**Small molecules in lungs of mock-inoculated specific-pathogen-free chickens (negative-mode HILIC LC-MS)**

Lungs were taken from specific-pathogen-free chickens that received PBS only, as the uninfected reference in a study of virulent Newcastle disease virus. Extracts were profiled by untargeted hydrophilic-interaction liquid chromatography with high-resolution mass spectrometry in negative ion mode, which favours acidic metabolites such as free fatty acids, organic acids and nucleotides.

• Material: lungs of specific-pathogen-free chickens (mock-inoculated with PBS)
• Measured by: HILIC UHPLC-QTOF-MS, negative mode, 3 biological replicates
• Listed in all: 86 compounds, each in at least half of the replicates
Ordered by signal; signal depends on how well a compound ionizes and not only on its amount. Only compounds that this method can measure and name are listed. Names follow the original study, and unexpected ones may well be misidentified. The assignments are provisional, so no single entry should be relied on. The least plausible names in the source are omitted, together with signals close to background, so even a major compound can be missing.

Rank	Molecule
1	Arachidonic acid
2	Palmitic acid
3	Linoleic acid
4	Oleic acid
5	myo-Inositol
6	Hypoxanthine
7	Stearic acid
8	Inosine
9	Lactic acid
10	Dihomo-gamma-linolenic acid
11	Adrenic acid
12	Myristic acid
13	Glutamic acid
14	Palmitoleic acid
15	Anserine
16	Uracil
17	Docosahexaenoic acid
18	FA 22:5
19	Cholesterol sulfate
20	Carnosine
21	FA 20:2
22	IMP
23	Xanthine
24	Glycerophosphoethanolamine
25	EPA
26	Pyroglutamic acid
27	Uric acid
28	UMP
29	Cysteinesulfinic acid
30	Lauric acid
31	Leucine
32	Thymidine
33	FA 20:1
34	Pantothenic acid
35	Pyruvic acid
36	UDP-N-acetylglucosamine
37	Tyrosine
38	Deoxyuridine
39	Phosphoethanolamine
40	Malic acid
41	Alanine
42	Phenylalanine
43	Ketoleucine
44	Glycerol 3-phosphate
45	Threonine
46	Proline
47	Tryptophan
48	ADP
49	Valine
50	GMP
51	LPE 16:0
52	CMP
53	Glycine
54	Serine
55	3-Phosphoglyceric acid
56	Adenine
57	CDP-ethanolamine
58	Glutathione
59	Deoxyinosine
60	Succinic acid
61	PA 16:0_18:2
62	Glutamine
63	Asparagine
64	3-Hydroxy-3-methylglutaric acid
65	N-Acetylalanine
66	CAR 2:0
67	CMP-N-acetylneuraminic acid
68	N6-Acetyllysine
69	3-Hydroxybutyric acid
70	Nicotinamide
71	S-Adenosylhomocysteine
72	Glucuronic acid
73	Allantoin
74	N-Acetylglutamic acid
75	Glutaric acid
76	Glutathione disulfide
77	CDP-choline
78	AICAR
79	Phosphoenolpyruvic acid
80	NMN
81	Ribose
82	Adenylosuccinic acid
83	Fructose 1,6-bisphosphate
84	2-Hydroxyglutaric acid
85	Xanthosine
86	Adenosine

Free fatty acids lead the list, with arachidonic, palmitic, linoleic and oleic acid at the top, followed by myo-inositol and the purine breakdown products hypoxanthine and inosine. The histidine dipeptides anserine and carnosine are also prominent. Lung is highly vascular, so some of what is measured comes from blood.